## Lipids of sedentary mouse heart muscle (C57BL/6J), negative-ion reverse-phase LC-MS

Heart tissue was taken from sedentary C57BL/6J mice that served as unexercised controls in a study of swimming-induced cardiac growth. Lipids were extracted with a methanol/MTBE/isopropanol mixture and profiled by reverse-phase LC-MS in negative ion mode. Negative mode favours acidic and zwitterionic phospholipids such as PI, PE, PG and PS, so the ranking reflects both abundance and how well each class ionizes.

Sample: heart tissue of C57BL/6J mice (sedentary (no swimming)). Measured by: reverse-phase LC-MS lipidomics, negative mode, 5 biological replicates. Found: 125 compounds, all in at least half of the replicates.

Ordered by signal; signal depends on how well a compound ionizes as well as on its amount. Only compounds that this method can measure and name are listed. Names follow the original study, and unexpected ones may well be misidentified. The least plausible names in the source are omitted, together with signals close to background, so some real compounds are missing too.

PI 18:0_20:4
PE 18:0_22:6
PE O-16:1_22:6
PG 16:0_18:1
Taurine
PC 16:0_22:6
PE 16:0_22:6
PE 18:0_20:4
PC 18:0_22:6
LPC 16:0
LPE 18:0
PE O-18:1_22:6
LPE 22:6
PE 18:1_22:6
PS 18:0_22:6
LPC 18:0
PC 16:0_18:1
PC 16:0_18:2
PC 18:2_22:6
LPC 22:6
PC 18:0_18:2
PE 18:2_22:6
PG 16:0_18:2
PC 16:0_16:0
PI 18:0_18:2
PE O-16:1_20:4
SM 18:1;O2/16:0
SM 38:1;O2
SM 18:1;2O/22:0
PE 18:0_18:2
Cer 18:1;O2/20:0
PC 18:0_18:1
LPE 16:0
PC 18:1_18:2
LPE 18:1
PE 18:0_22:5
Cer 18:1;O2/22:0
PE O-18:1_20:4
LPC 18:2
PE 16:0_20:4
PI 18:0_20:3
PC 18:2_18:2
LPC 18:1
Cer 18:1;O2/18:0
PI 18:0_22:6
PC 18:1_20:4
LPE 20:4
Cer 18:1;O2/16:0
SM 42:2;2O
LPE O-18:1
LPI 20:4
LPI 18:0
Cer 18:1;O2/24:1
PI 18:1_20:4
LPC 20:4
PE 16:0_18:2
PE 18:1_18:2
PI 16:0_20:4
PE O-18:1_18:2
LPG 16:0
PE O-16:1_18:2
Cer 18:1;O2/24:0
FA 22:6
PI 18:1_18:2
PE 18:0_18:1
PE 16:0_22:5
PE O-18:1_22:5
PC 16:0_18:0
PC 18:0_22:5
PG 18:0_18:1
FA 18:2
PI 16:0_18:2
PG 18:1_18:2
PS 18:0_18:2
PE 16:0_18:1
FA 20:4
PS 18:0_22:5
FA 18:1
PC 16:0_16:1
PS 18:0_22:4
PG 18:2_18:2
PC 18:0_22:4
PE 18:0_20:3
SM 34:0;O2
LPS 22:6
LPS 18:0
LPG 18:2
LPG 18:1
LPI 18:2
Stearic acid
Palmitic acid
LPC 16:1
LPC 17:0
LPG 18:0
PC O-16:0_20:4
PC 14:0_16:0
LPC 22:5
FA 20:3
PI 18:0_22:5
FA 20:2
LPE 22:4
PG 18:2_22:6
PC O-16:0_18:2
LPC 18:3
FA 22:5
PC 16:1_22:6
LPE 20:3
HexCer 18:1;O2/22:0
LPC 20:3
SM 40:0;2O
FA 22:4
HexCer 18:1;O2/24:0
LPC 14:0
LPC 22:4
FA 20:1
FA 20:5
HexCer 18:1;O2/24:1
LPC 20:1
Cer 18:0;O2/16:0
FA 18:3
FA 16:1
LPC O-18:0
PA 16:0_18:1
PA 16:0_18:2
Pentadecanoic acid

The most intense species are stearoyl-arachidonoyl PI, PG 16:0_18:1 and phospholipids carrying docosahexaenoic acid (22:6), chiefly PE, PC and plasmalogen-type ether PE, which is consistent with the highly polyunsaturated membranes of cardiac muscle. Taurine, a very abundant small sulfonate in heart, is also picked up in this lipid extract. Intensities are not comparable across lipid classes because ionization efficiency differs between them.